**TG 44:3**

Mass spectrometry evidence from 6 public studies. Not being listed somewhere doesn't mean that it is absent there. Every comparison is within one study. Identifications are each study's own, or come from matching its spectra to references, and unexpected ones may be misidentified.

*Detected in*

* cultured cells (Chaetoceros tenuissimus): 1 study
* blood (Homo sapiens): 1 study
* breast milk (Homo sapiens): 1 study
* blood plasma (Homo sapiens): 1 study
* brown adipose tissue (Mus musculus): 1 study
* ocean water column (microbial community): 1 study